Small metabolites in blood serum of mid-lactation Holstein dairy cows (GC-TOF MS)

Jugular blood was drawn before the morning feeding from mid-lactation Holstein cows on a typical dairy ration, and serum was separated by centrifugation. Polar small molecules were measured by gas chromatography–time-of-flight mass spectrometry after derivatization. In ruminants, much of the circulating glucose is made in the liver from propionate produced by rumen microbes, so propionate-derived compounds are relevant to serum chemistry.

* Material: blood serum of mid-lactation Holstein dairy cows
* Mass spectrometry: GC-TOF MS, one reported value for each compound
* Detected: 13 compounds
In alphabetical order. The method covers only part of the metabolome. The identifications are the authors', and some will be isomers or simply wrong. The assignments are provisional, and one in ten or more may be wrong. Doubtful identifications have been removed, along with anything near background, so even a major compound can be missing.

* 2-Hydroxybutyric acid
* Alanine
* Asparagine
* Fumaric acid
* Glucose
* Glycerol
* Glycine
* Isoleucine
* Lactic acid
* Malic acid
* Methylmalonic acid
* Phosphate
* Pyroglutamic acid

Methylmalonic acid, the free acid of methylmalonyl-CoA, an intermediate on the pathway that converts propionate to succinyl-CoA, is detected. The list is far from a complete serum metabolome.